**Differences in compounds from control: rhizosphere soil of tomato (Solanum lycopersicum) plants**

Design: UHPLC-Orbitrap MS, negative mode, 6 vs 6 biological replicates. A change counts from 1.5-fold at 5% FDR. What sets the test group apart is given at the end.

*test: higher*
Compound	Factor	Same direction in	q
12-OPDA	6-fold	6/6	0.0007
Mannitol	2.6-fold	6/6	0.0004
Inosine	2.5-fold	6/6	0.0002
Adenine	2.4-fold	6/6	0.0002
Lactic acid	2.1-fold	6/6	2e-05
Uridine	2.1-fold	6/6	0.007
9,12,13-TriHOME	2-fold	6/6	0.001
9-OxoODE	1.7-fold	6/6	0.0007
Sucrose	1.6-fold	6/6	0.006
Pyroglutamic acid	1.6-fold	6/6	0.0006
Palmitoleic acid	1.6-fold	6/6	0.003
Heptadecanoic acid	1.5-fold	6/6	0.0007

The comparison: Ralstonia solanacearum inoculated vs uninoculated, both at 25 °C. Tomato plants were grown at 25 °C with or without inoculation with Ralstonia solanacearum, the soil-borne bacterium that causes bacterial wilt. It enters through the roots and clogs the water-conducting xylem. Rhizosphere soil, the soil held within about 2 mm of the root surface, was brushed off the roots and profiled by untargeted LC-MS in negative ion mode. This fraction holds root exudates, microbial products and any cells or debris released from the roots.

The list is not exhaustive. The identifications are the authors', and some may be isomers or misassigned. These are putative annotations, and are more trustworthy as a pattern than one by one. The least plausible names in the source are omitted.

Several oxidized fatty-acid products rise with inoculation: 12-OPDA, a precursor of jasmonic acid, as well as 9,12,13-TriHOME and 9-OxoODE. Purine and pyrimidine nucleosides and bases (inosine, adenine, uridine) also increase. Because the pathogen itself lives in this soil and infected roots can leak their contents, these compounds may come from the bacterium, from damaged plant tissue or from the resident microbes, and the identifications rest on spectral library matching.